Effect of fecal microbiota transplantation after antibiotics on the fecal metabolome of pseudorabies virus-infected mice (negative ion mode)

Both groups of mice received antibiotics to deplete gut bacteria; one group then received a fecal microbiota transplant to restore a microbial community before infection with pseudorabies virus. Feces were compared at 2 days after infection.

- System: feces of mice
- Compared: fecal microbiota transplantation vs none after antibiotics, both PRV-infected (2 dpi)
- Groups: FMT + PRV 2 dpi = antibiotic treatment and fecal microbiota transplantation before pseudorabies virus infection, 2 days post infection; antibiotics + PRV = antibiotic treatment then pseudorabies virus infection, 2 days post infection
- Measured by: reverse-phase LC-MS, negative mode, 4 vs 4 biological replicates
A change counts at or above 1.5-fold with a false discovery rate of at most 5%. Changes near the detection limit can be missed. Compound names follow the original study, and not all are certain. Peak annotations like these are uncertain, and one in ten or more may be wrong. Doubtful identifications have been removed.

Of 93 compounds tested, 8 were higher and 2 lower in “FMT + PRV 2 dpi” than in “antibiotics + PRV”.

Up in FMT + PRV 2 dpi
- 7-Ketodeoxycholic acid: 530×, 4/4 agree
- 3,7-Dihydroxy-12-oxocholanoic acid: 72×, 4/4 agree
- 7-Hydroxy-3-oxocholanoic acid: 34×, 4/4 agree
- Dihydroferulic acid: 22×, 4/4 agree
- Protocatechuic acid: 15×, 4/4 agree
- LPE 15:0: 12×, 4/4 agree
- 9,10-DiHOME: 4.2×, 4/4 agree
- Pentadecanoic acid: 3.8×, 4/4 agree

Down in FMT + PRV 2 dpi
- LPE 18:1: 3.8×, 4/4 agree
- LPE 18:2: 2.6×, 4/4 agree

Oxidized secondary bile acids rise most after transplantation, led by 7-ketodeoxycholic acid, along with the bacterial phenolic metabolites dihydroferulic and protocatechuic acid. Odd-chain pentadecanoic acid and LPE 15:0, typical of bacterial lipids, also increase, while LPE 18:1 and LPE 18:2 fall.